# LPG 16:0

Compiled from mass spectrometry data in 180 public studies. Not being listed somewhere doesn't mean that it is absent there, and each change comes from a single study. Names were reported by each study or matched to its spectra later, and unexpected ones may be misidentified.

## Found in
* feces (Mus musculus); 12 studies
* feces (Homo sapiens); 7 studies
* liver (Mus musculus); 7 studies
* blood plasma (Homo sapiens); 5 studies
* colon contents (Mus musculus); 5 studies
* heart (Mus musculus); 5 studies
* cecal contents (Gallus gallus); 4 studies
* blood serum (Mus musculus); 3 studies
* cecal contents (Mus musculus); 3 studies
* cultured cells (Pseudomonas aeruginosa); 3 studies
* cultured cells (Chlorella sp.); 2 studies
* HCT116 cells (Homo sapiens); 2 studies
* cultured cells (Klebsiella pneumoniae); 2 studies
* intestinal contents (Mus musculus); 2 studies
* skeletal muscle (Mus musculus); 2 studies
* leaf (Nicotiana tabacum); 2 studies
* cecal content (Rattus norvegicus); 2 studies
* rhizosphere soil (microbial community with Salix matsudana); 2 studies
* cultured cells (Acidithiobacillus ferrooxidans); 1 study
* feces (Andrias davidianus); 1 study
* whole plant (Arabidopsis thaliana); 1 study
* leaf (Arachis hypogaea); 1 study
* mycelium (Aspergillus fumigatus); 1 study
* fruiting body (Auricularia heimuer); 1 study
* leaf (Avena sativa); 1 study
* cultured cells (Bacillus siamensis); 1 study
* brain (Bombus terrestris); 1 study
* whole organism (Bombyx mori); 1 study
* feces (Bos taurus); 1 study
* rumen fluid (Bos taurus); 1 study
* jejunal contents (Bos taurus); 1 study
* tea infusion (Camellia sinensis); 1 study
* leaf (Camellia sinensis); 1 study
* seed (Camellia weiningensis); 1 study
* cultured cells (Candida albicans); 1 study
* liver (Canis lupus familiaris); 1 study
* lung (Canis lupus familiaris); 1 study
* lung (Canis lupus familiaris with Toxocara canis); 1 study
* rumen fluid (Capra hircus); 1 study
* ovary (Capra hircus); 1 study
* pericarp (Capsicum annuum); 1 study
* seed (Capsicum annuum); 1 study
* placenta (Capsicum annuum); 1 study
* calyx (Capsicum annuum); 1 study
* fruit stalk (Capsicum annuum); 1 study
* cultured cells (Chaetoceros tenuissimus); 1 study
* cultured cells (Chlorella); 1 study
* root (Cucurbita pepo); 1 study
* tuber (Dioscorea polystachya); 1 study
* head (Drosophila melanogaster); 1 study
* whole body (Drosophila melanogaster); 1 study
* leaf (Epimedium brevicornu); 1 study
* leaf (Epimedium brevicornu with Aspergillus cristatus); 1 study
* hepatopancreas (Eriocheir sinensis); 1 study
* cultured cells (Escherichia coli); 1 study
* intestinal contents (Gallus gallus); 1 study
* jejunal contents (Gallus gallus); 1 study
* leaf (Ginkgo biloba); 1 study
* fermented soybean (Glycine max); 1 study
* leaf (Glycine max); 1 study
* seed (Glycine max); 1 study
* cultured cells (Helicobacter pylori); 1 study
* HL-60 cells (Homo sapiens); 1 study
* heart left ventricle (Homo sapiens); 1 study
* HK-2 cells (Homo sapiens); 1 study
* A549 cells (Homo sapiens); 1 study
* NCI-H460 cells (Homo sapiens); 1 study
* HEC-1-B cells (Homo sapiens); 1 study
* 786-O xenograft tumor (Homo sapiens with Mus musculus); 1 study
* bronchial epithelial lining fluid (Homo sapiens); 1 study
* sputum (Homo sapiens); 1 study
* Ramos cells (Homo sapiens); 1 study
* saliva (Homo sapiens); 1 study
* blood serum (Homo sapiens); 1 study
* cerebral cortex (Homo sapiens); 1 study
* PANC-1 cells (Homo sapiens); 1 study
* SW1990 cells (Homo sapiens); 1 study
* breast cancer cell lines (Homo sapiens); 1 study
* leaf (Kandelia obovata); 1 study
* shoot (Lavandula angustifolia); 1 study
* bud (Lycium barbarum); 1 study
* colon (Macaca fascicularis); 1 study
* root (Medicago sativa); 1 study
* seed (Medicago truncatula); 1 study
* cultured cells (Microcystis aeruginosa); 1 study
* intestinal contents (Micropterus salmoides); 1 study
* hippocampus (Mus musculus); 1 study
* bone marrow-derived dendritic cells (Mus musculus); 1 study
* gastrocnemius muscle (Mus musculus); 1 study
* heart left ventricle (Mus musculus); 1 study
* colon (Mus musculus); 1 study
* medial prefrontal cortex (Mus musculus); 1 study
* skin wound (Mus musculus); 1 study
* feces (Mus musculus with Limosilactobacillus fermentum); 1 study
* 4T1 tumor (Mus musculus); 1 study
* skin (Mus musculus); 1 study
* tear fluid (Mus musculus); 1 study
* liver tumor (Mus musculus); 1 study
* colon contents (Mus musculus with Toxoplasma gondii); 1 study
* colonic contents (Mus musculus); 1 study
* intestinal contents (Mus musculus with Escherichia coli); 1 study
* stomach (Mus musculus); 1 study
* kidney (Mus musculus); 1 study
* visceral white adipose tissue (Mus musculus); 1 study
* embryonic stem cells (Mus musculus); 1 study
* brown adipose tissue (Mus musculus); 1 study
* megakaryocytes (Mus musculus); 1 study
* bone marrow stromal cells (Mus musculus); 1 study
* cultured cells (Mycolicibacterium smegmatis); 1 study
* leaf (Nicotiana tabacum with Bacillus velezensis); 1 study
* developing grain (Oryza sativa); 1 study
* leaf (Oryza sativa); 1 study
* seedling (Oryza sativa); 1 study
* rumen fluid (Ovis aries); 1 study
* rhizome (Paris polyphylla); 1 study
* leaf (Populus deltoides); 1 study
* phloem (Populus deltoides); 1 study
* root (Prunus mume with Prunus persica); 1 study
* root (Prunus mume); 1 study
* cultured cells (Pseudomonas protegens); 1 study
* liver (Rattus norvegicus); 1 study
* colon (Rattus norvegicus); 1 study
* blood serum (Rattus norvegicus); 1 study
* lung (Rattus norvegicus); 1 study
* bark (Salix integra); 1 study
* bark (Salix miyabeana); 1 study
* flower (Salix songarica); 1 study
* leaf (Salix songarica); 1 study
* bark (Salix × jiangsuensis); 1 study
* tuber (Solanum tuberosum); 1 study
* leaf (Solanum tuberosum); 1 study
* cultured cells (Staphylococcus aureus); 1 study
* cultured cells (Streptomyces virginiae); 1 study
* feces (Sus scrofa); 1 study
* colon contents (Sus scrofa); 1 study
* abdominal subcutaneous adipose tissue (Sus scrofa); 1 study
* perivascular adipose tissue (Sus scrofa); 1 study
* bone marrow adipose tissue (Sus scrofa); 1 study
* mesenteric adipose tissue (Sus scrofa); 1 study
* epicardial adipose tissue (Sus scrofa); 1 study
* omental adipose tissue (Sus scrofa); 1 study
* subcutaneous adipose tissue (Sus scrofa); 1 study
* intermuscular adipose tissue (Sus scrofa); 1 study
* mammary adipose tissue (Sus scrofa); 1 study
* pericardial adipose tissue (Sus scrofa); 1 study
* perirenal adipose tissue (Sus scrofa); 1 study
* retroperitoneal adipose tissue (Sus scrofa); 1 study
* spleen-associated adipose tissue (Sus scrofa); 1 study
* heart (Sus scrofa); 1 study
* larva (Tenebrio molitor); 1 study
* blubber (Tursiops truncatus); 1 study
* leaf (Zea mays); 1 study
* fermented mung bean sour liquid (microbial community with Vigna radiata); 1 study
* forest soil (microbial community); 1 study
* enrichment culture (microbial community); 1 study
* anammox biofilm (microbial community); 1 study
* anaerobic microcosm (microbial community); 1 study
* plastisphere (microbial community); 1 study
* agricultural soil (microbial community); 1 study
* compost (microbial community with Agaricus bisporus); 1 study
* fermented soybean (microbial community with Glycine max); 1 study
* lake water (microbial community); 1 study
* hindgut (microbial community with Bombus terrestris); 1 study

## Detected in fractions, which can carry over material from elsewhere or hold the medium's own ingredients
* cultured cells, culture medium (Acinetobacter lwoffii); 1 study
* cultured cells, extracellular vesicles (Alicyclobacillus acidoterrestris); 1 study
* cultured cells, membranes (Fusobacterium nucleatum); 1 study
* cultured cells, membranes (Fusobacterium varium); 1 study
* Ect1/E6E7 cells, culture medium (Homo sapiens); 1 study
* Ect1/E6E7 cells, culture medium (Homo sapiens with Acinetobacter lwoffii); 1 study
* synthetic bacterial community culture, culture medium (microbial community); 1 study

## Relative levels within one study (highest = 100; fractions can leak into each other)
* Capsicum annuum: fruit stalk 100, calyx 66, seed 63, pericarp 49, down to placenta 24

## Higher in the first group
* human A549 lung carcinoma cells | Newcastle disease virus infection (MOI 3, 24 h) vs mock | 1.8-fold (n=5)
* human EDTA blood plasma from adults in HLA-identical sibling stem cell transplant pairs | transplant recipients without GVHD (day 90) vs healthy sibling donors | 1.9-fold (n=30)
* human EDTA blood plasma from adults in HLA-identical sibling stem cell transplant pairs | transplant recipients at acute GVHD onset vs healthy sibling donors | 1.7-fold (n=26)
* serum of male C57BL/6 mice | intratracheal LPS (8 h) vs saline | 1.8-fold (n=5)
* culture medium of human ECT1/E6E7 cervical epithelial cells co-cultured with Acinetobacter lwoffii vs culture medium of human ECT1/E6E7 cervical epithelial cells | co-culture with A. lwoffii vs cells alone (18 h) | 10-fold (n=6)
* feces of mice | antibiotic treatment vs none, both PRV-infected (2 dpi) | 2.1-fold (n=4)
* surface-sterilized leaves of field-grown Camellia sinensis (cultivar Zhuyeqi) tea plants | post-herbivory (6 weeks after leaf beetle feeding) vs no herbivory | 5.3-fold (n=3)
* leaves of Zea mays B73 seedlings | 48 h re-watering vs 96 h PEG-6000 osmotic stress | 2.3-fold (n=3)
* leaves of Kandelia obovata seedlings | freezing at -4 °C vs 8 °C, Zhejiang cultivar | 5.9-fold (n=6)
* leaves of Kandelia obovata seedlings | northern Zhejiang vs southern Fujian cultivar, both frozen at -4 °C | 3.7-fold (n=6)
* liver of young male C57BL/6J mice | 2-h nighttime restricted feeding vs ad libitum regular diet | 3.3-fold (n=5)
* megakaryocytes from bone marrow of C57BL/6J mice | day 7 thrombopoietin culture vs freshly isolated day 0 | 1.9-fold (n=3)
* roots of alfalfa (Medicago sativa) seedlings | 5 d rewatering after drought vs drought, cultivar WL168 | 1.8-fold (n=6)
* human SW1990 pancreatic cancer cells | JTC801 (3.5 µM, 12 h) vs untreated | 1.7-fold (n=6)

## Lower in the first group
* blood serum of adult male C57BL/6J mice | high-fat diet vs standard diet, wild type | 2.3-fold (n=4)
* bone marrow-derived dendritic cells differentiated with GM-CSF from C57BL/6 mice | nano-granulated zoledronate (24 h) vs PBS | 1.8-fold (n=5)
* colonic contents of female C57BL/6J mice | acute Toxoplasma gondii ME49 infection (day 10) vs PBS-gavaged uninfected | 3.7-fold (n=6)
* exosomes (extracellular vesicles) isolated from cultures of Alicyclobacillus acidoterrestris DSM 3922 | acid stress at pH 2.5 vs control at pH 4.0 | 7.7-fold (n=4)
* Mycolicibacterium smegmatis mc2 155 cells grown to mid-log phase in 7H9 medium | patA deletion vs wild type | 3-fold (n=6)
* human HCT116 colorectal cancer cells | ECI2 overexpression vs negative control vector | 1.6-fold (n=3)
* planktonic microbiome from Lake Taihu surface water collected on 0.7 µm glass-fibre filters | noon (12:00) vs night (2:00) sampling | 100-fold (n=4)
* leaves of field-grown rice during grain filling | 30 vs 15 days after flowering, ambient temperature | 2-fold (n=6)
* liver of male C57BL/6J mice | Malus hupehensis leaf extract (1.68 g/kg, 10 days) vs saline, both with carbon tetrachloride-induced liver injury | 1.8-fold (n=7)
* liver of adult male C57BL/6J mice | high-fat diet vs standard diet, wild type | 2.5-fold (n=5)
* resected lung tissue from patients with early-stage lung adenocarcinoma | early-stage lung adenocarcinoma tumour vs paired normal adjacent tissue | 5-fold (n=65)
* megakaryocytes from bone marrow of C57BL/6J mice | FSG67 vs DMSO vehicle, both 7 days with thrombopoietin | 2.2-fold (n=3)
* human Ramos Burkitt lymphoma cells | oligomycin (1 µM overnight) vs untreated, wild type | 1.9-fold (n=4)
* roots of Cucurbita pepo cv. Xinhu 105 seedlings | hydrogen-rich water vs water (1 day) | 1.5-fold (n=3)
* roots of Glycine max plants at 85 days | high-protein low-oil substitution line vs Suinong14 | 2.5-fold (n=6)
* tubers of 'Tiegun' yam (Dioscorea polystachya) | 120 vs 90 days after planting | 2.1-fold (n=6)
* tubers of 'Tiegun' yam (Dioscorea polystachya) | 150 vs 90 days after planting | 1.9-fold (n=6)
* tubers of 'Tiegun' yam (Dioscorea polystachya) | 180 vs 90 days after planting | 2.7-fold (n=6)

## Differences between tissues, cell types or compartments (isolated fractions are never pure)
* Capsicum annuum | placenta vs pericarp | 2.1-fold lower (n=3)